# Metabolites in serum from healthy adults (negative-mode LC-MS)

Serum was collected from healthy adult volunteers at a health check-up centre. They served as age- and sex-matched controls in a study of early sepsis. Small molecules were profiled by untargeted reverse-phase liquid chromatography–mass spectrometry in negative ionization mode, which favours acids such as organic acids, amino acids and bile acids.

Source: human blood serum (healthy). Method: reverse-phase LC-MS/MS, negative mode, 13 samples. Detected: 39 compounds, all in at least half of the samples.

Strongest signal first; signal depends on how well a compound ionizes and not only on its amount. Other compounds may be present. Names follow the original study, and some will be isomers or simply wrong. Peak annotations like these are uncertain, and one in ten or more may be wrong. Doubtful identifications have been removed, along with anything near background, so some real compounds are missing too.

1. Citric acid
2. Phenylalanine
3. 3-Hydroxybutyric acid
4. Isoleucine
5. Ketoleucine
6. Aspartic acid
7. Tyrosine
8. 2-Oxobutanoic acid
9. Glyceric acid
10. 3-Hydroxyphenylacetic acid
11. N-Acetylaspartic acid
12. 3-Hydroxy-3-methylglutaric acid
13. Glutamic acid
14. Chenodeoxycholic acid
15. Pseudouridine
16. Capric acid
17. Histidine
18. Pyroglutamic acid
19. 2-Oxoglutaric acid
20. Hippuric acid
21. Creatine
22. Hexadecanedioic acid
23. Urocanic acid
24. 13-HODE
25. Hypoxanthine
26. 3,4-Dihydroxyphenylacetic acid
27. Acetaminophen
28. Dehydroepiandrosterone sulfate
29. N-Acetylornithine
30. Threonic acid
31. Dodecanedioic acid
32. Uridine
33. 9,10-DiHOME
34. 5-Hydroxyindoleacetic acid
35. 3-Hydroxyanthranilic acid
36. Inosine
37. Xanthurenic acid
38. Cystine
39. Estrone sulfate

Citric acid leads the list. It is followed by amino acids, the ketone body 3-hydroxybutyric acid and branched-chain amino acid breakdown products such as ketoleucine, all typical circulating intermediates. Acetaminophen reflects recent medication use by some donors, and intensities depend on how well each compound ionizes, so ranks are not concentrations.